== Metabolites in Streptococcus pneumoniae blood isolate 4496 (serotype 1) grown on glucose, GC-MS ==

Streptococcus pneumoniae, a leading cause of pneumonia and sepsis, was grown in the chemically defined medium RPMI with 0.5% glucose to mid-exponential phase (OD600 0.25). Cells were quenched in ice-cold PBS, washed, and extracted in cold methanol/water. The extracts were derivatized and measured by targeted GC-MS against authentic standards. This strain is a serotype 1 isolate recovered from blood.

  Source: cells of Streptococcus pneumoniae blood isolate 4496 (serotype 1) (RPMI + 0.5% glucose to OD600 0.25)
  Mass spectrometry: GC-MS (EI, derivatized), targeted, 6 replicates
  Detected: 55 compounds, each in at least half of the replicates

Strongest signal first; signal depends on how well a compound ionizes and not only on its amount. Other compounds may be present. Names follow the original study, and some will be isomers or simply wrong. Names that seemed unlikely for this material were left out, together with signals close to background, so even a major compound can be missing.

Aspartic acid; Alanine; Lactic acid; Glycerol 3-phosphate; Glycine; Leucine; Valine; Nicotinamide; 3-Phosphoglyceric acid; Isoleucine; Uracil; Threonine; Phenylalanine; Ornithine; Glutamic acid; Nicotinic acid; Hypoxanthine; Proline.
Sedoheptulose 7-phosphate; Ribose 5-phosphate; Uridine; Serine; Myristic acid; Lauric acid; Succinic acid; Adenine; Inosine: found in 4 of 6; Thymine; 2-Phosphoglyceric acid; myo-Inositol; Adenosine; Phosphoenolpyruvic acid; Asparagine; Maltose; Ethanolamine; Putrescine.
Pyruvic acid; Fructose; Arginine; Ribose; Fumaric acid; Methionine; Guanine; Cysteine; Orotic acid; Thymidine; Ribitol; 6-Phosphogluconic acid: found in 4 of 6; Homoserine; Citric acid; 2-Oxoglutaric acid; Glutamine; Dihydroorotic acid; Malic acid: found in 5 of 6.
Phosphoethanolamine.

Aspartic acid, alanine and lactic acid rank near the top. Lactate is expected because pneumococci ferment sugar mainly to lactic acid. Glycerol 3-phosphate and 3-phosphoglyceric acid also place high, reflecting lipid precursor and glycolytic metabolism.